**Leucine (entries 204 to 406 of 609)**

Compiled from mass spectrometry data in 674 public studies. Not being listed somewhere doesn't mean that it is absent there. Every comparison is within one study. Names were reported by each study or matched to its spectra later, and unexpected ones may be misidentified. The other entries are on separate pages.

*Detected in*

• diabetic foot ulcer (Homo sapiens with Staphylococcus aureus) [1 study]
• AGS cells (Homo sapiens) [1 study]
• colon (Homo sapiens) [1 study]
• THLE-2 cells (Homo sapiens) [1 study]
• RPTEC/TERT1 cells (Homo sapiens) [1 study]
• left atrial appendage (Homo sapiens) [1 study]
• monocytes (Homo sapiens) [1 study]
• thrombus (Homo sapiens) [1 study]
• skin fibroblasts (Homo sapiens) [1 study]
• tear fluid (Homo sapiens) [1 study]
• seminal plasma (Homo sapiens) [1 study]
• A549 cells (Homo sapiens with Alphainfluenzavirus influenzae) [1 study]
• glioma cells (Homo sapiens) [1 study]
• pluripotent stem cells (Homo sapiens) [1 study]
• definitive endoderm (Homo sapiens) [1 study]
• biliary organoids (Homo sapiens) [1 study]
• Hep3B cells (Homo sapiens) [1 study]
• podocytes (Homo sapiens) [1 study]
• SH-SY5Y cells (Homo sapiens) [1 study]
• gastric cancer cell lines (Homo sapiens) [1 study]
• corneal epithelial cells (Homo sapiens) [1 study]
• corneal epithelial cells (Homo sapiens with Panax notoginseng) [1 study]
• breast (Homo sapiens) [1 study]
• bronchial epithelial lining fluid (Homo sapiens) [1 study]
• Ramos cells (Homo sapiens) [1 study]
• B cells (Homo sapiens) [1 study]
• B cells (Homo sapiens with Human gammaherpesvirus 4) [1 study]
• PC-3M cells (Homo sapiens) [1 study]
• ciPTEC cells (Homo sapiens) [1 study]
• sweat (Homo sapiens) [1 study]
• Calu-3 cells (Homo sapiens) [1 study]
• blood plasma (Homo sapiens with Plasmodium falciparum) [1 study]
• skin (Homo sapiens) [1 study]
• HEK293T cells (Homo sapiens) [1 study]
• patient-derived xenograft tumor (Homo sapiens with Mus musculus) [1 study]
• breast tumor (Homo sapiens) [1 study]
• meconium (Homo sapiens) [1 study]
• leukocytes (Homo sapiens) [1 study]
• HepaRG cells (Homo sapiens) [1 study]
• cerebrospinal fluid (Homo sapiens with Trypanosoma brucei) [1 study]
• blood plasma (Homo sapiens with Trypanosoma brucei) [1 study]
• U-87 MG cells (Homo sapiens) [1 study]
• U-373MG cells (Homo sapiens) [1 study]
• MIA PaCa-2 cells (Homo sapiens) [1 study]
• semen (Homo sapiens) [1 study]
• MCF-7 cells (Homo sapiens) [1 study]
• HSC-3 cells (Homo sapiens) [1 study]
• ciPTEC-14.4 cells (Homo sapiens) [1 study]
• NCI-H295R cells (Homo sapiens) [1 study]
• pancreatic islets (Homo sapiens) [1 study]
• glioblastoma xenograft (Homo sapiens with Mus musculus) [1 study]
• nasal mucus (Homo sapiens) [1 study]
• neuroepithelial stem cells (Homo sapiens) [1 study]
• MOLT-16 cells (Homo sapiens) [1 study]
• regulatory T cells (Homo sapiens) [1 study]
• colorectum (Homo sapiens) [1 study]
• OVCAR-8 cells (Homo sapiens) [1 study]
• 786-O cells (Homo sapiens) [1 study]
• pancreas (Homo sapiens) [1 study]
• Panc 10.05 cells (Homo sapiens) [1 study]
• leaf (Hordeum vulgare) [1 study]
• ISE6 cells (Ixodes scapularis) [1 study]
• ISE6 cells (Ixodes scapularis with Anaplasma phagocytophilum) [1 study]
• ISE6 cells (Ixodes scapularis with Borrelia burgdorferi) [1 study]
• ISE6 cells (Ixodes scapularis with Rickettsia buchneri) [1 study]
• cultured cells (Klebsiella pneumoniae) [1 study]
• cultured cells (Lactiplantibacillus plantarum) [1 study]
• fermented milk (Lactococcus lactis with Bos taurus) [1 study]
• whey (Lactococcus lactis with Bos taurus) [1 study]
• promastigotes (Leishmania donovani) [1 study]
• promastigotes (Leishmania lainsoni) [1 study]
• axenic amastigotes (Leishmania lainsoni) [1 study]
• aerial parts (Limoniastrum monopetalum) [1 study]
• shoot (Lotus japonicus) [1 study]
• anterior insular cortex (Macaca fascicularis) [1 study]
• parietal cortex (Macaca fascicularis) [1 study]
• primary visual cortex (Macaca fascicularis) [1 study]
• colon (Macaca fascicularis) [1 study]
• blood plasma (Macaca fascicularis with Plasmodium knowlesi) [1 study]
• bone marrow plasma (Macaca fascicularis with Plasmodium knowlesi) [1 study]
• blood plasma (Macaca mulatta with Plasmodium coatneyi) [1 study]
• bone marrow plasma (Macaca mulatta with Plasmodium knowlesi) [1 study]
• hepatopancreas (Macrobrachium nipponense) [1 study]
• root (Medicago sativa) [1 study]
• seed (Medicago truncatula) [1 study]
• cultured cells (Mesotaenium endlicherianum) [1 study]
• cultured cells (Microchloropsis gaditana) [1 study]
• cultured cells (Micromonas pusilla) [1 study]
• bone marrow-derived dendritic cells (Mus musculus) [1 study]
• lung (Mus musculus with Aspergillus fumigatus) [1 study]
• brown adipocytes (Mus musculus) [1 study]
• sperm (Mus musculus) [1 study]
• B16 cells (Mus musculus) [1 study]
• heart left ventricle (Mus musculus) [1 study]
• group 2 innate lymphoid cells (Mus musculus) [1 study]
• eosinophils (Mus musculus) [1 study]
• BV-2 cells (Mus musculus) [1 study]
• feces (Mus musculus with Limosilactobacillus fermentum) [1 study]
• 4T1 tumor (Mus musculus) [1 study]
• MSIE cells (Mus musculus) [1 study]
• feces (Mus musculus with Saccharomyces boulardii) [1 study]
• MC3T3-E1 cells (Mus musculus) [1 study]
• left ventricle (Mus musculus) [1 study]
• mammary epithelial organoids (Mus musculus) [1 study]
• liver tumor (Mus musculus) [1 study]
• colorectal tumor (Mus musculus) [1 study]
• subcutaneous adipose tissue (Mus musculus) [1 study]
• lung (Mus musculus) [1 study]
• colonic contents (Mus musculus) [1 study]
• J2 macrophages (Mus musculus) [1 study]
• J2 macrophages (Mus musculus with Cowpox virus) [1 study]
• intestinal contents (Mus musculus with Escherichia coli) [1 study]
• NIH-3T3 cells (Mus musculus) [1 study]
• small intestinal content (Mus musculus) [1 study]
• lens (Mus musculus) [1 study]
• lens fiber cells (Mus musculus) [1 study]
• epididymal white adipose tissue (Mus musculus) [1 study]
• visceral white adipose tissue (Mus musculus) [1 study]
• embryonic stem cells (Mus musculus) [1 study]
• prostate (Mus musculus) [1 study]
• fetal serum (Mus musculus) [1 study]
• urine (Mus musculus) [1 study]
• entorhinal cortex (Mus musculus) [1 study]
• primary visual cortex (Mus musculus) [1 study]
• embryonic fibroblasts (Mus musculus) [1 study]
• uterus (Mus musculus) [1 study]
• peritoneal macrophages (Mus musculus) [1 study]
• renal cortex (Mus musculus) [1 study]
• renal medulla (Mus musculus) [1 study]
• macrophages (Mus musculus) [1 study]
• striatum (Mus musculus) [1 study]
• cultured cells (Mycobacterium tuberculosis) [1 study]
• cultured cells (Mycolicibacterium smegmatis) [1 study]
• post-larva (Mytilus edulis) [1 study]
• cultured cells (Nostoc sp.) [1 study]
• head kidney monocytes/macrophages (Oreochromis niloticus) [1 study]
• blood serum (Oreochromis niloticus) [1 study]
• blood plasma (Oryctolagus cuniculus) [1 study]
• longissimus dorsi muscle (Oryctolagus cuniculus) [1 study]
• blood plasma (Ovis aries) [1 study]
• feces (Ovis aries) [1 study]
• blood serum (Ovis aries) [1 study]
• root (Paeonia lactiflora) [1 study]
• fruit (Panax ginseng) [1 study]
• root (Panicum virgatum with Laccaria bicolor) [1 study]
• gill (Penaeus vannamei) [1 study]
• hepatopancreas (Penaeus vannamei) [1 study]
• mycelium (Penicillium italicum) [1 study]
• cultured cells (Phaeodactylum tricornutum) [1 study]
• mycelium (Phytophthora nicotianae) [1 study]
• leaf (Piper sarmentosum) [1 study]
• flower (Piper sarmentosum) [1 study]
• fruit (Piper sarmentosum) [1 study]
• root (Piper sarmentosum) [1 study]
• stem (Piper sarmentosum) [1 study]
• leaf (Pisum sativum) [1 study]
• phloem (Populus tremula) [1 study]
• cambium (Populus tremula) [1 study]
• expanding xylem (Populus tremula) [1 study]
• mature xylem (Populus tremula) [1 study]
• cultured cells (Prochlorococcus marinus) [1 study]
• cultured cells (Prymnesium polylepis) [1 study]
• cultured cells (Prymnesium sp.) [1 study]
• cultured cells (Pseudomonas aeruginosa) [1 study]
• colon (Rattus norvegicus) [1 study]
• lung (Rattus norvegicus) [1 study]
• feces (Rattus norvegicus) [1 study]
• urine (Rattus norvegicus) [1 study]
• left ventricle (Rattus norvegicus) [1 study]
• INS-1 cells (Rattus norvegicus) [1 study]
• hepatocytes (Rattus norvegicus) [1 study]
• striatum (Rattus norvegicus) [1 study]
• berry (Ribes nigrum) [1 study]
• shoot (Secale cereale) [1 study]
• intestine (Seriola dumerili) [1 study]
• intestinal contents (Siniperca chuatsi) [1 study]
• cultured cells (Skeletonema marinoi) [1 study]
• leaf (Solanum habrochaites) [1 study]
• glandular trichome (Solanum habrochaites) [1 study]
• ovary (Solanum lycopersicum) [1 study]
• glandular trichome (Solanum lycopersicum) [1 study]
• leaf (Solanum tuberosum) [1 study]
• cultured cells (Streptococcus pyogenes) [1 study]
• cultured cells (Streptomyces virginiae) [1 study]
• embryo (Strongylocentrotus purpuratus) [1 study]
• oocytes (Sus scrofa) [1 study]
• cecal content (Sus scrofa) [1 study]
• endometrium (Sus scrofa) [1 study]
• jejunum (Sus scrofa) [1 study]
• liver (Sus scrofa) [1 study]
• immature Sertoli cells (Sus scrofa) [1 study]
• jejunal contents (Sus scrofa) [1 study]
• cultured cells (Synechococcus sp.) [1 study]
• cultured cells (Thalassiosira pseudonana) [1 study]
• cultured cells (Thalassiosira sp.) [1 study]
• larva (Thitarodes xiaojinensis) [1 study]
• larva (Thitarodes xiaojinensis with Ophiocordyceps sinensis) [1 study]
• grain (Triticum aestivum) [1 study]
• grain (Triticum turgidum) [1 study]
• epimastigotes (Trypanosoma cruzi) [1 study]
• flower (Vitex negundo) [1 study]
• stem (Vitex negundo) [1 study]
• leaf (Vitex negundo) [1 study]